Gly-Tyr

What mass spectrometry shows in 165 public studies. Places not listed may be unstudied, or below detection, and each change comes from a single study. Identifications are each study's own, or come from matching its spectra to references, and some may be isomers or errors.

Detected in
• feces (Mus musculus)	19 studies
• feces (Homo sapiens)	14 studies
• cecal contents (Mus musculus)	9 studies
• colon contents (Mus musculus)	5 studies
• liver (Mus musculus)	4 studies
• intestinal contents (Mus musculus)	4 studies
• colon (Mus musculus)	4 studies
• saliva (Homo sapiens)	3 studies
• feces (Rattus norvegicus)	3 studies
• liver (Rattus norvegicus)	3 studies
• feces (Bos taurus)	2 studies
• rumen fluid (Bos taurus)	2 studies
• intestinal contents (Cyprinus carpio)	2 studies
• cecal contents (Gallus gallus)	2 studies
• liver (Oncorhynchus mykiss)	2 studies
• intestinal contents (Acrossocheilus fasciatus)	1 study
• salivary gland (Aedes aegypti)	1 study
• jejunal contents (Anas platyrhynchos)	1 study
• hindgut (Apis mellifera)	1 study
• whole plant (Arabidopsis thaliana)	1 study
• leaf (Arabidopsis thaliana)	1 study
• leaf (Arabidopsis thaliana with Pseudomonas syringae)	1 study
• mycelium (Aspergillus fumigatus)	1 study
• polyp (Aurelia coerulea)	1 study
• polyp (Aurelia coerulea with Bacillus paramycoides)	1 study
• fruiting body (Auricularia heimuer)	1 study
• cultured cells (Auxenochlorella pyrenoidosa)	1 study
• cultured cells (Bacillus siamensis)	1 study
• hemolymph (Bombus terrestris)	1 study
• midgut (Bombyx mori)	1 study
• whole organism (Bombyx mori)	1 study
• whole larva (Bombyx mori)	1 study
• rumen fluid (Bos grunniens)	1 study
• jejunal contents (Bos taurus)	1 study
• rectal contents (Bos taurus)	1 study
• leaf (Camellia sinensis)	1 study
• inflorescence (Cannabis sativa)	1 study
• rectal contents (Capra hircus)	1 study
• rumen fluid (Capra hircus)	1 study
• ovary (Capra hircus)	1 study
• intestine (Ctenopharyngodon idella)	1 study
• hindgut (Cyprinus carpio)	1 study
• hindgut (Cyprinus carpio with Aeromonas hydrophila)	1 study
• mycelium (Cytospora chrysosperma)	1 study
• liver (Eleutheronema tetradactylum)	1 study
• hepatopancreas (Eriocheir sinensis)	1 study
• intestinal contents (Gallus gallus)	1 study
• cecum (Gallus gallus)	1 study
• jejunal contents (Gallus gallus)	1 study
• subcutaneous adipose tissue (Gallus gallus domesticus)	1 study
• leaf (Glycine max)	1 study
• root (Glycine max)	1 study
• seed (Glycine max)	1 study
• stem (Glycine max)	1 study
• HONE-1 cells (Homo sapiens)	1 study
• vagina (Homo sapiens)	1 study
• HCT116 cells (Homo sapiens)	1 study
• diabetic foot ulcer (Homo sapiens with Staphylococcus aureus)	1 study
• colon (Homo sapiens)	1 study
• THLE-2 cells (Homo sapiens)	1 study
• podocytes (Homo sapiens)	1 study
• AGS cells (Homo sapiens with Helicobacter pylori)	1 study
• AGS cells (Homo sapiens with Helicobacter pylori with Latilactobacillus sakei)	1 study
• AGS cells (Homo sapiens)	1 study
• semen (Homo sapiens)	1 study
• urine (Homo sapiens)	1 study
• cultured cells (Klebsiella pneumoniae)	1 study
• intestinal contents (Micropterus salmoides)	1 study
• cecal contents (Mus musculus with Clostridioides difficile)	1 study
• hippocampus (Mus musculus)	1 study
• chondrocytes (Mus musculus)	1 study
• duodenal contents (Mus musculus)	1 study
• jejunal contents (Mus musculus)	1 study
• ileal contents (Mus musculus)	1 study
• tumor-associated macrophages (Mus musculus)	1 study
• femur (Mus musculus)	1 study
• blood serum (Mus musculus)	1 study
• hepatocellular carcinoma (Mus musculus)	1 study
• jejunum (Mus musculus)	1 study
• subcutaneous adipose tissue (Mus musculus)	1 study
• colonic contents (Mus musculus)	1 study
• gut contents (Mus musculus)	1 study
• intestinal contents (Mus musculus with Escherichia coli)	1 study
• stomach (Mus musculus)	1 study
• NIH-3T3 cells (Mus musculus)	1 study
• longissimus dorsi muscle (Oryctolagus cuniculus)	1 study
• abdominal aorta (Oryctolagus cuniculus)	1 study
• feces (Ovis aries)	1 study
• feces (Panthera tigris altaica)	1 study
• mycelium (Penicillium italicum)	1 study
• cultured cells (Proteus mirabilis)	1 study
• cecal contents (Rattus norvegicus)	1 study
• colon (Rattus norvegicus)	1 study
• esophagus (Rattus norvegicus)	1 study
• myocardium (Rattus norvegicus)	1 study
• intestinal contents (Rattus norvegicus)	1 study
• cultured cells (Saccharomyces cerevisiae)	1 study
• midgut (Sesamia inferens)	1 study
• liver (Silurus meridionalis)	1 study
• intestinal contents (Siniperca chuatsi)	1 study
• cultured cells (Streptomyces coelicolor)	1 study
• biceps femoris muscle (Sus scrofa)	1 study
• cervix (Sus scrofa)	1 study
• colon contents (Sus scrofa)	1 study
• pupa (Telenomus remus)	1 study
• fruiting body (Tremella fuciformis)	1 study
• mycelium (Verticillium dahliae)	1 study
• aerobic granular sludge (microbial community)	1 study
• cultured cells (microbial community)	1 study
• hindgut (microbial community with Bombus terrestris)	1 study

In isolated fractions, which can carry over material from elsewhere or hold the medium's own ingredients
• cell suspension culture, soluble fraction (Arabidopsis thaliana)	1 study
• cultured cells, culture medium (Bacillus subtilis)	1 study
• cultured cells, culture medium (Enterococcus faecium)	1 study
• leaf, nanovesicles (Eruca vesicaria subsp. sativa)	1 study
• cultured cells, culture medium (Lacticaseibacillus rhamnosus)	1 study
• cultured cells, culture medium (Pseudarthrobacter oxydans)	1 study
• cultured cells, culture medium (Saccharomyces cerevisiae)	1 study
• cultured cells, culture medium (Saccharomyces cerevisiae with Weissella confusa)	1 study
• cultured cells, culture medium (Weissella confusa)	1 study
• cultured cells, culture medium (microbial community)	1 study

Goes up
• DSS-induced colitis vs normal control [cecal contents of female C57BL/6N mice]: 10x (n=6)
• tetracycline plus oxytetracycline (10 mg/L each) vs no antibiotic [culture supernatants of synthetic bacterial consortia (one to three strains isolated from antibiotic-acclimated activated sludge) grown 4 h in minimal medium]: 1.5x (n=104)
• high-protein low-oil substitution line vs Suinong14 [roots of Glycine max plants at 85 days]: 2.6x (n=6)

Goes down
• Lactobacillus xujianguonis HT111-2 vs no treatment, both with DSS colitis [cecal contents of female C57BL/6N mice]: 4.5x (n=6)

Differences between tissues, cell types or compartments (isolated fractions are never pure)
• right-sided vs left-sided tubular adenocarcinoma [Homo sapiens colon]: 1.7x higher (n=10)
• colonic vs duodenal contents, control mice [Mus musculus]: 6.1x lower (n=6)